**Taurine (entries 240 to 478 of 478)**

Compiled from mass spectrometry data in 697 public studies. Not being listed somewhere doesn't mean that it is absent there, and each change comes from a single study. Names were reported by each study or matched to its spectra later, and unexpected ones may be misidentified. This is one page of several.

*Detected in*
pancreas (Homo sapiens)  1 study
Panc 10.05 cells (Homo sapiens)  1 study
ISE6 cells (Ixodes scapularis)  1 study
ISE6 cells (Ixodes scapularis with Anaplasma phagocytophilum)  1 study
ISE6 cells (Ixodes scapularis with Borrelia burgdorferi)  1 study
ISE6 cells (Ixodes scapularis with Rickettsia buchneri)  1 study
cultured cells (Komagataella phaffii)  1 study
promastigotes (Leishmania donovani)  1 study
promastigotes (Leishmania lainsoni)  1 study
axenic amastigotes (Leishmania lainsoni)  1 study
anterior insular cortex (Macaca fascicularis)  1 study
parietal cortex (Macaca fascicularis)  1 study
primary visual cortex (Macaca fascicularis)  1 study
colon (Macaca fascicularis)  1 study
blood plasma (Macaca fascicularis with Plasmodium knowlesi)  1 study
bone marrow plasma (Macaca fascicularis with Plasmodium knowlesi)  1 study
blood plasma (Macaca mulatta with Plasmodium coatneyi)  1 study
bone marrow plasma (Macaca mulatta with Plasmodium knowlesi)  1 study
hepatopancreas (Macrobrachium nipponense)  1 study
hemolymph (Macrobrachium rosenbergii)  1 study
feces (Manis javanica with Manis pentadactyla)  1 study
seed (Medicago truncatula)  1 study
intestinal contents (Micropterus salmoides)  1 study
blood serum (Moschus berezovskii)  1 study
acute myeloid leukemia cells (Mus musculus)  1 study
glioblastoma (Mus musculus)  1 study
cecal contents (Mus musculus with Clostridioides difficile)  1 study
chondrocytes (Mus musculus)  1 study
LSK cells (Mus musculus)  1 study
feces (Mus musculus with Romboutsia ilealis)  1 study
enthesis interstitial fluid (Mus musculus)  1 study
lung (Mus musculus with Aspergillus fumigatus)  1 study
brown adipocytes (Mus musculus)  1 study
sperm (Mus musculus)  1 study
skin (Mus musculus)  1 study
blood (Mus musculus)  1 study
dorsal skin (Mus musculus)  1 study
C2C12 cells (Mus musculus)  1 study
oral squamous cell carcinoma (Mus musculus)  1 study
femur (Mus musculus)  1 study
heart left ventricle (Mus musculus)  1 study
group 2 innate lymphoid cells (Mus musculus)  1 study
eosinophils (Mus musculus)  1 study
feces (Mus musculus with Rhizopus microsporus)  1 study
Kupffer cells (Mus musculus)  1 study
hepatocellular carcinoma (Mus musculus)  1 study
mammary tumor (Mus musculus)  1 study
jejunum (Mus musculus)  1 study
medial prefrontal cortex (Mus musculus)  1 study
BV-2 cells (Mus musculus)  1 study
tumor-associated macrophages (Mus musculus)  1 study
frontal lobe (Mus musculus)  1 study
feces (Mus musculus with Limosilactobacillus fermentum)  1 study
4T1 tumor (Mus musculus)  1 study
KPC cells (Mus musculus)  1 study
MSIE cells (Mus musculus)  1 study
feces (Mus musculus with Saccharomyces boulardii)  1 study
MC3T3-E1 cells (Mus musculus)  1 study
mammary epithelial organoids (Mus musculus)  1 study
liver tumor (Mus musculus)  1 study
colorectal tumor (Mus musculus)  1 study
subcutaneous adipose tissue (Mus musculus)  1 study
lung (Mus musculus)  1 study
proximal tubular epithelial cells (Mus musculus)  1 study
colonic contents (Mus musculus)  1 study
gut contents (Mus musculus)  1 study
intestinal contents (Mus musculus with Escherichia coli)  1 study
small intestinal content (Mus musculus)  1 study
lens (Mus musculus)  1 study
lens fiber cells (Mus musculus)  1 study
epididymal white adipose tissue (Mus musculus)  1 study
visceral white adipose tissue (Mus musculus)  1 study
CD8-positive T cells (Mus musculus)  1 study
forebrain (Mus musculus with Toxoplasma gondii)  1 study
urine (Mus musculus)  1 study
embryonic stem cells (Mus musculus)  1 study
prostate (Mus musculus)  1 study
fetal serum (Mus musculus)  1 study
B cells (Mus musculus)  1 study
entorhinal cortex (Mus musculus)  1 study
primary visual cortex (Mus musculus)  1 study
inguinal white adipose tissue (Mus musculus)  1 study
gonadal white adipose tissue (Mus musculus)  1 study
induced renal tubular epithelial cells (Mus musculus)  1 study
mIMCD-3 cells (Mus musculus)  1 study
peritoneal macrophages (Mus musculus)  1 study
renal cortex (Mus musculus)  1 study
renal medulla (Mus musculus)  1 study
striatum (Mus musculus)  1 study
blood serum (Mus musculus with Babesia microti)  1 study
articular cartilage (Mus musculus)  1 study
bone marrow stromal cells (Mus musculus)  1 study
bone marrow monocytes (Mus musculus)  1 study
Hoxb8-ER immortalized myeloid progenitors (Mus musculus)  1 study
post-larva (Mytilus edulis)  1 study
head kidney monocytes/macrophages (Oreochromis niloticus)  1 study
aortic valve (Oryctolagus cuniculus)  1 study
longissimus dorsi muscle (Oryctolagus cuniculus)  1 study
abdominal aorta (Oryctolagus cuniculus)  1 study
colonic contents (Ovis aries)  1 study
subcutaneous adipose tissue (Ovis aries)  1 study
omental adipose tissue (Ovis aries)  1 study
mesenteric adipose tissue (Ovis aries)  1 study
tail adipose tissue (Ovis aries)  1 study
milk (Ovis aries)  1 study
gill (Penaeus vannamei)  1 study
hepatopancreas (Penaeus vannamei)  1 study
brain (Rattus norvegicus)  1 study
colon (Rattus norvegicus)  1 study
kidney (Rattus norvegicus)  1 study
myocardium (Rattus norvegicus)  1 study
intestinal contents (Rattus norvegicus)  1 study
urine (Rattus norvegicus)  1 study
left ventricle (Rattus norvegicus)  1 study
INS-1 cells (Rattus norvegicus)  1 study
hippocampus (Rattus norvegicus)  1 study
CTX TNA2 cells (Rattus norvegicus)  1 study
inguinal white adipose tissue (Rattus norvegicus)  1 study
NRK-49F cells (Rattus norvegicus)  1 study
feces (Rhinolophus ferrumequinum)  1 study
cultured cells (Ruegeria pomeroyi)  1 study
gill (Scapharca subcrenata)  1 study
intestine (Seriola dumerili)  1 study
intestinal contents (Siniperca chuatsi)  1 study
cultured cells (Staphylococcus aureus)  1 study
embryo (Strongylocentrotus purpuratus)  1 study
oocytes (Sus scrofa)  1 study
blood plasma (Sus scrofa)  1 study
Sertoli cells (Sus scrofa)  1 study
cecal content (Sus scrofa)  1 study
cervix (Sus scrofa)  1 study
endometrium (Sus scrofa)  1 study
colon contents (Sus scrofa)  1 study
jejunum (Sus scrofa)  1 study
placenta (Sus scrofa)  1 study
liver (Sus scrofa)  1 study
sausage (Sus scrofa)  1 study
longissimus dorsi muscle (Sus scrofa)  1 study
subcutaneous adipose tissue (Sus scrofa)  1 study
omental adipose tissue (Sus scrofa)  1 study
mesenteric adipose tissue (Sus scrofa)  1 study
pericardial adipose tissue (Sus scrofa)  1 study
retroperitoneal adipose tissue (Sus scrofa)  1 study
ileum (Sus scrofa)  1 study
feces (Taeniopygia guttata)  1 study
pupa (Telenomus remus)  1 study
larva (Thitarodes xiaojinensis)  1 study
larva (Thitarodes xiaojinensis with Ophiocordyceps sinensis)  1 study
feces (Trachemys scripta elegans)  1 study
semen (Tursiops truncatus)  1 study
seminal plasma (Tursiops truncatus)  1 study
salt marsh sediment (microbial community)  1 study
facial skin (microbial community with Mus musculus)  1 study
kefir (microbial community with Bos taurus)  1 study
supragingival dental plaque (microbial community with Homo sapiens)  1 study

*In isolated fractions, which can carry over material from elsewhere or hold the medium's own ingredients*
cultured cells, culture medium (Akkermansia muciniphila)  1 study
duodenum, mucus (Camelus bactrianus)  1 study
jejunum, mucus (Camelus bactrianus)  1 study
ileum, mucus (Camelus bactrianus)  1 study
cultured cells, culture medium (Enterococcus faecalis)  1 study
urine, extracellular vesicles (Homo sapiens)  1 study
gastric cancer organoids, culture medium (Homo sapiens)  1 study
HepG2 cells, culture medium (Homo sapiens)  1 study
HCE-T cells, culture medium (Homo sapiens)  1 study
red blood cells, erythrocytes (Homo sapiens)  1 study
hepatocytes, culture medium (Homo sapiens)  1 study
bone marrow, blood plasma (Macaca mulatta with Plasmodium knowlesi)  1 study
proximal colon, mucus (Mus musculus)  1 study
mid colon, mucus (Mus musculus)  1 study
distal colon, mucus (Mus musculus)  1 study
MSIE cells, culture medium (Mus musculus)  1 study
mammary epithelial organoids, culture medium (Mus musculus)  1 study
mammary gland, culture medium (Mus musculus)  1 study
cultured cells, culture medium (Staphylococcus aureus)  1 study
cultured cells, culture medium (Trypanosoma congolense)  1 study
culture medium (Trypanosoma congolense)  1 study
seawater, dissolved fraction (microbial community)  1 study
biological soil crust, soil water (microbial community)  1 study
coral reef seawater, dissolved organic matter (microbial community)  1 study

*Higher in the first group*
human T cells expanded in culture from peripheral blood mononuclear cells after anti-CD3/CD28 activation | 10 mM lactic acid vs control medium (12 days) | 3.8x (n=4)
surgically resected human ascending aorta tissue | thoracic aortic aneurysm vs non-diseased aorta | 3.9x (n=21)
blood plasma of adult female C57BL/6 mice | adenine-induced chronic kidney disease (0.2% adenine diet, 6 weeks) vs normal diet | 2.3x (n=6)
blood plasma of adults | treatment-non-responsive rheumatoid arthritis vs healthy | 1.8x (n=10)
blood serum of adolescent girls | hyperinsulinaemic androgen excess vs healthy | 1.5x (n=12)
bone marrow-derived macrophages from male C57BL/6 mice, differentiated with L929-conditioned medium | IFN-γ (overnight) vs unstimulated | 1.8x (n=4)
Staphylococcus aureus strain BPH2760 cells | human serum vs RPMI medium | 3.6x (n=6)
Staphylococcus aureus strain BPH2819 cells | human serum vs RPMI medium | 8.4x (n=6)
Staphylococcus aureus strain BPH2986 cells | human serum vs RPMI medium | 12x (n=6)
embryos laid by blood-fed Anopheles gambiae females | 22-24 h vs 4-6 h after laying, dsGFP control embryos | 5.3x (n=3)
embryos laid by blood-fed Anopheles gambiae females | 36-38 h vs 4-6 h after laying, dsGFP control embryos | 6.3x (n=3)
stool of human infants vs stool of postpartum mothers | infants vs their mothers, 3 months postpartum | 19x (n=41)
feces of specific pathogen-free mice | capsaicin (4 weeks) vs placebo | 1.6x (n=6)
feces of mice | non-absorbable antibiotics vs saline, both after total lung irradiation | 4.7x (n=6)
feces of adult C57BL/6J mice | DSS-induced colitis vs untreated control | 4.3x (n=8)
feces of gnotobiotic C57BL/6J mice | bacterial colonization vs germ-free, at 9 weeks | 15x (n=4)
feces of gnotobiotic C57BL/6J mice | bacteria plus yeast colonization vs germ-free, at 9 weeks | 6.2x (n=4)
feces of gnotobiotic C57BL/6J mice | bacteria plus yeasts vs yeasts alone, at 4 weeks | 2.7x (n=3)
faeces of 8-week-old male C57BL/6 mice | antibiotic cocktail (3 days) vs untreated | 5.5x (n=38)
feces of adults | pulmonary tuberculosis with type 2 diabetes vs healthy | 12x (n=13)
intestinal contents of largemouth bass (Micropterus salmoides) | dietary Cetobacterium somerae LY-01 vs none, both on a high-fat diet | 2x (n=6)
liver grafts of male Lewis rats used in orthotopic liver transplantation | 7 days after transplantation vs before transplantation, control-diet grafts | 5x (n=6)
resected lung tissue from patients with early-stage lung adenocarcinoma | early-stage lung adenocarcinoma tumour vs paired normal adjacent tissue | 2.2x (n=65)
culture medium of mammary gland explants from TetO-cMYC/TetO-Neu/MMTV-rtTA model mice cultured for 8 h | regressed-tumor residual glands vs healthy wild-type glands | 6x (n=3)
human MCF-7 breast cancer cells | methylation-defective PKM2 (3RK) vs wild-type PKM2, both re-expressed in PKM2 knockout cells | 1.5x (n=4)
immortalized mouse small intestinal epithelial (MSIE) cells | 2 mM butyrate (2 days) vs untreated | 6.6x (n=4)
denuded oocytes of domestic pigs | MII stage after 44 h in vitro maturation vs GV stage | 2.7x (n=4)
pancreatic tissue from patients with pancreatic ductal adenocarcinoma | PDAC tumor vs non-tumor pancreatic tissue | 1.9x (n=33)
thioglycolate-elicited peritoneal macrophages of mice, adherence-purified in culture | M1 polarization with LPS ± IFN-γ (12 h) vs unpolarized | 6.6x (n=6)
urine of healthy human adults | men vs women | 1.7x (n=83)

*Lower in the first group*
axenic amastigotes of Leishmania lainsoni EGFP clone | stationary phase vs exponential phase, axenic amastigotes | 12x (n=4)
axenic amastigotes of Leishmania lainsoni EGFP clone | potassium antimonyl tartrate (48 h) vs untreated exponential phase, axenic amastigotes | 6.4x (n=4)
EDTA blood plasma of adults | transplant recipients at acute GvHD onset vs healthy sibling donors | 1.9x (n=12)
blood plasma of patients with non-severe COVID-19 | 30 days after discharge vs acute COVID-19 | 1.6x (n=40)
serum of adult sepsis patients | carbapenem-susceptible K. pneumoniae sepsis vs culture-negative sepsis | 1.6x (n=15)
serum of adult sepsis patients | carbapenem-resistant K. pneumoniae sepsis vs culture-negative sepsis | 2x (n=15)
serum of adult COVID-19 patients without major comorbidities | critical vs asymptomatic COVID-19 | 2.8x (n=5)
serum of adult COVID-19 patients without major comorbidities | fatal vs asymptomatic COVID-19 | 5x (n=16)
blood serum of Wistar rats | alcohol dependence with 24 h withdrawal vs water controls | 1.5x (n=8)
blood serum of Holstein dairy cattle | summer heat stress vs normal conditions, heifers | 1.8x (n=6)
serum of female BALB/c mice | Babesia microti infection, 9 days vs non-infected | 1.7x (n=8)
cecal content of 7-week-old female C57BL/6 mice | Envigo (hyperparasitemia-susceptible) vs Jackson (resistant) vendor mice | 2.6x (n=6)
human corneal epithelial cells | blue-light exposure vs control | 1.6x (n=6)
definitive endoderm cells differentiated from human pluripotent stem cells vs human pluripotent stem cells | definitive endoderm vs pluripotent stem cells, wild type | 17x (n=8)
immortalized mouse embryonic fibroblasts (Pkm2 floxed, Cre-ER) | Pkm2 knockout (4-hydroxytamoxifen-induced Cre-ER) vs wild type | 2.8x (n=4)
feces of mice | cefoperazone in drinking water vs clean water | 13x (n=5)
feces of female C57BL/6J mice | antibiotic treatment vs untreated | 3.1x (n=8)
human HepG2 hepatocellular carcinoma cells | 2.5 mM metformin vs untreated (48 h), both in 5 mM glucose | 4.5x (n=6)
human HSC-3 oral squamous cell carcinoma cells | glucose deprivation (14 h) vs high glucose | 6.8x (n=5)
intestinal contents of largemouth bass (Micropterus salmoides) | high-fat diet vs control diet | 5.7x (n=6)
3D organoids grown from primary mammary epithelial cells of TetO-cMYC/TetO-Neu/MMTV-rtTA mice | tumor (oncogenes induced) vs normal (never induced) | 3.8x (n=13)
3D organoids grown from primary mammary epithelial cells of TetO-cMYC/TetO-Neu/MMTV-rtTA mice | residual (oncogenes induced then withdrawn) vs normal (never induced) | 3.9x (n=14)
promastigotes of Leishmania lainsoni EGFP clone | stationary phase vs exponential phase, promastigotes | 4.2x (n=4)
promastigotes of Leishmania lainsoni EGFP clone | potassium antimonyl tartrate (48 h) vs untreated exponential phase, promastigotes | 2.6x (n=3)
mouse RAW 264.7 macrophage cells | LPS (1 µg/ml, 24 h) vs vehicle | 1.6x (n=7)
mouse RAW 264.7 macrophage cells | H. pylori PMSS1 infection vs uninfected | 7.4x (n=4)
rumen fluid of lactating Holstein cows vs rumen fluid of Holstein growing heifers | lactating cows vs growing heifers, normal period | 2.4x (n=6)

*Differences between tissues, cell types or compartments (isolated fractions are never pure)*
Macaca mulatta | bone marrow plasma vs blood plasma, time point 1 | 1.6x higher (n=4)
Homo sapiens | red blood cells vs plasma, after 10 h fasting | 1.5x lower (n=4)
Homo sapiens | red blood cells vs plasma | 1.9x lower (n=3)